# PC 37:3

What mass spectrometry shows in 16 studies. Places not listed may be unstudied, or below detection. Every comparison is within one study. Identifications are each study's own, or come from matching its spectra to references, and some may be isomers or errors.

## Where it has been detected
  blood plasma (Homo sapiens); 5 studies
  liver (Mus musculus); 2 studies
  heart (Mus musculus); 2 studies
  wing (Bombyx mori); 1 study
  young adult (Caenorhabditis elegans); 1 study
  whole adult fly (Drosophila melanogaster); 1 study
  peripheral blood mononuclear cells (Homo sapiens); 1 study
  blood (Homo sapiens); 1 study
  esophageal squamous cell carcinoma cells (Homo sapiens); 1 study
  blood serum (Homo sapiens); 1 study
  gastrocnemius muscle (Mus musculus); 1 study